Fecal metabolites of mice on control diet, high-fat diet, or high-fat diet with Hypsizygus marmoreus

Mice were fed a control diet, a high-fat diet, or a high-fat diet together with the edible beech mushroom Hypsizygus marmoreus, in a model of diet-induced fatty liver (steatotic liver disease). Fecal metabolites were then surveyed by untargeted hydrophilic-interaction LC-MS/MS. Because feces reflect both what was eaten and what gut microbes produce from it, differences in diet ingredients show up directly.

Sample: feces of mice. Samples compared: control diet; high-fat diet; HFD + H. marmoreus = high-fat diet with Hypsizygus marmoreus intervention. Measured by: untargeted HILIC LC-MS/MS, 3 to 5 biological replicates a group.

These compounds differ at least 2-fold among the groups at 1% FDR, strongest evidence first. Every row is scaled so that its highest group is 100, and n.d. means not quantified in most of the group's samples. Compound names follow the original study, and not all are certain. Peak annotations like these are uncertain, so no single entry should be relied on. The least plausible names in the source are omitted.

molecule	control diet	high-fat diet	HFD + H. marmoreus
Hydrocinnamic acid	100	3	<1
5-Hydroxyindoleacetic acid	100	1	1
Tryptamine	100	<1	6
1-Methylxanthine	2	67	100
Enterolactone	100	2	2
Pyridoxine	100	2	4
Equol	100	2	2
Phe-Gly	100	3	2
Ser-Leu	6	100	20
CAR 5:0	4	39	100
Histamine	100	10	12
Ala-Phe	10	100	37
Glutamine	10	100	29
Maltotriose	100	33	9
Creatine	8	74	100
Sebacic acid	100	14	9
Valine	11	100	40
Azelaic acid	100	13	13
4-Acetamidobutanoic acid	100	13	16
CAR 18:0	14	67	100
Lys-Asp	100	21	14
PE 18:0_20:4	8	100	51
Suberic acid	100	15	16
Stachydrine	100	8	10
LPC 22:6	8	100	74
Tyr-Ala	16	100	25
Lys-Thr	14	100	22
LPC 20:4	8	100	92
Leu-Thr	19	100	13
N-Acetylarginine	100	30	17
Taurodeoxycholic acid	9	62	100
Val-Ser	15	100	33
Betaine	100	17	21
Leu-Arg	11	100	16
Val-Gly	100	24	18
Phenylalanine	13	100	54
Tyr-Ile	17	100	17
Thr-Leu	18	100	17
N-Acetylhistidine	100	31	16
Phe-Thr	17	100	25
Leu-Val or Val-Ile	17	100	20
PE 34:2	100	27	14
Phe-Val	32	100	19
Phe-Leu or Leu-Phe	33	100	19
3-Ureidopropionic acid	16	100	24
Thr-Ala	20	100	26
Adenine	100	14	15
Tyramine	100	13	43
5'-Methylthioadenosine	100	15	24
Kynurenic acid	100	17	27
Lys-Gln	20	100	25
Pseudouridine	100	18	25
gamma-Glu-Leu	16	100	28
Ile-Met	31	100	18
Phe-Lys	100	87	16
Adenosine	100	19	40
Val-Val	17	100	23
Val-Met	23	100	24
Maltose	100	35	20
Lys-Glu	25	100	18
Thr-Thr	21	100	34
Leu-Ile	33	100	18
Thr-Ser	23	100	28
Imidazoleacetic acid	100	19	30
Nicotinic acid	100	23	24
13-HODE	100	26	19
Thr-Arg	42	100	18
Ile-Ser	20	100	19
Leu-Ala	21	100	31
Uridine	100	22	58
Deoxyadenosine	100	19	20
Leu-Trp	30	100	22
Caprylic acid	100	26	25
Ala-Leu	37	100	20
Deoxyinosine	100	44	22
Phe-Gln	34	100	26
Phe-Arg	37	100	26
Serine	29	100	79
Ile-Gly	22	100	25
Phe-Asn	55	100	29
Val-Ala	32	100	26
N-Acetylcadaverine	100	25	32
Phe-Phe	25	100	37
N-Acetylglutamic acid	100	31	33
Lys-Asn	33	100	28
Tyr-Val	36	100	28
Met-Ala	45	100	34
Lys-Ala	29	100	40
Ile-Phe	57	100	30
Met-Pro	31	100	56
Ala-Thr	39	100	34
Leu-Asp	30	100	47
Glutamic acid	100	33	55
Ile-Pro	32	100	75
Benzoic acid	100	36	37
Pro-Val	34	100	55
Pro-Gln	100	58	38
Pro-Ile	35	100	52
Alanine	37	100	82
Methylsuccinic acid or Ethylmalonic acid	100	42	41

Plant-derived phenolics and their microbial metabolites (equol, enterolactone, hydrocinnamic acid) peak sharply in the control-diet group, which points to differences in the plant content of the diets as well as in fat. Many dipeptides, free amino acids and arachidonate- or DHA-containing lysophospholipids peak with the high-fat diet, and the mushroom-supplemented group mostly lies between or near the high-fat group. The composition of the control diet is not specified, so diet ingredients other than fat may drive part of the pattern.